Wheat spike metabolites 96 hours after deoxynivalenol versus water in near-isogenic line C4

Deoxynivalenol (DON) is the main trichothecene mycotoxin of Fusarium graminearum, the fungus that causes Fusarium head blight. It inhibits protein synthesis at the ribosome and helps the fungus spread in the ear. In this experiment, ten central spikelets of flowering ears of the near-isogenic wheat line C4, a line closely related to the cultivar Remus, received DON or water. The treated ear segments were harvested 96 hours later and analysed for a targeted set of primary metabolites by GC-MS.

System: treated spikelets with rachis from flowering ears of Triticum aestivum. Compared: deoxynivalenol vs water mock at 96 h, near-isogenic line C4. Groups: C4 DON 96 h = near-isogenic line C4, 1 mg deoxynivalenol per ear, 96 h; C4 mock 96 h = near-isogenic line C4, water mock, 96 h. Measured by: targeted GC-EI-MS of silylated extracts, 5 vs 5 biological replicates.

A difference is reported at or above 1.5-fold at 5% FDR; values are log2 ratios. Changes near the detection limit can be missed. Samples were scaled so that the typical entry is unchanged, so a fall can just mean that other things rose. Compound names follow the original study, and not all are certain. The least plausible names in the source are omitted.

Of 47 compounds compared, 11 were higher and none lower in “C4 DON 96 h” than in “C4 mock 96 h”.

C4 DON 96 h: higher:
Tyrosine | +2.2
Isoleucine | +1.9
Lysine | +1.8
Proline | +1.6
Cysteine | +1.5
Putrescine | +1.5
Phenylalanine | +1.4
Ornithine | +1.2
Tryptophan | +1.2
Valine | +1.0
Quinic acid | +0.9

All three aromatic amino acids, tyrosine, phenylalanine and tryptophan, are higher after DON, as is quinic acid, a compound related to the shikimate pathway. Ornithine and putrescine also rise, and so do several other amino acids.